Salicylic acid glucoside

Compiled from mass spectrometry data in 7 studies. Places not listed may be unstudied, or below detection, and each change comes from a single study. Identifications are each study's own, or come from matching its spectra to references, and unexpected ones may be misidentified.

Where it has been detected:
- rhizosphere soil (microbial community with Salix matsudana) — 2 studies
- leaf (Polygonatum kingianum) — 1 study
- leaf (Populus deltoides) — 1 study
- phloem (Populus deltoides) — 1 study
- phloem (Populus tremula) — 1 study
- cambium (Populus tremula) — 1 study
- expanding xylem (Populus tremula) — 1 study
- fruit (Solanum lycopersicum) — 1 study

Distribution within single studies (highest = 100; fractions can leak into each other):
- Populus tremula: phloem 100, cambium 17, expanding xylem 11, mature xylem 4

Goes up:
- 0.4 mM vs 2.0 mM ammonium, in xylem sap of greenhouse-grown Populus × canescens clone INRA 717-1B4 plants: 2.3x (n=6)
- 0.4 mM vs 2.0 mM nitrate, in xylem sap of greenhouse-grown Populus × canescens clone INRA 717-1B4 plants: 1.8x (n=5)

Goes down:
- nitrate vs ammonium, both at 8.0 mM, in xylem sap of greenhouse-grown Populus × canescens clone INRA 717-1B4 plants: 3.3x (n=6)
- 8.0 mM vs 2.0 mM nitrate, in xylem sap of greenhouse-grown Populus × canescens clone INRA 717-1B4 plants: 3.1x (n=6)

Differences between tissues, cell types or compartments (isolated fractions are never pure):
- mature xylem vs expanding xylem, in Populus tremula: 3.8x lower (n=5)
- phloem vs cambium, in Populus tremula: 5.9x higher (n=5)